# 3-Hydroxy-2-oxindole

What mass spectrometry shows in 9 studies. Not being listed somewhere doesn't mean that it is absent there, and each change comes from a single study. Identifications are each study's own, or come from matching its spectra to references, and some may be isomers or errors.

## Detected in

- urine (Homo sapiens)  3 studies
- breast milk (Homo sapiens)  2 studies
- colostrum (Homo sapiens)  1 study
- gastrocnemius muscle (Mus musculus)  1 study
- blood plasma (Mus musculus)  1 study
- liver (Mus musculus)  1 study
- skeletal muscle (Mus musculus)  1 study